**DG 38:6**

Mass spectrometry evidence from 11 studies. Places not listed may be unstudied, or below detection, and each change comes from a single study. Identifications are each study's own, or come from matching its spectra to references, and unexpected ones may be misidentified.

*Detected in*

liver (Mus musculus) | 2 studies
copepodite (Calanus helgolandicus with Calanus finmarchicus) | 1 study
heart left ventricle (Homo sapiens) | 1 study
breast milk (Homo sapiens) | 1 study
gastrocnemius muscle (Mus musculus) | 1 study
C2C12 cells (Mus musculus) | 1 study
heart (Mus musculus) | 1 study
brown adipose tissue (Mus musculus) | 1 study

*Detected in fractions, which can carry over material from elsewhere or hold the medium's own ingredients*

brain, synaptic junctions (Mus musculus) | 1 study
hepatocytes, lipid droplets (Mus musculus) | 1 study

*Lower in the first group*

Taz knockout vs wild type, both on control chow — heart of mice — 2.4× (n=6)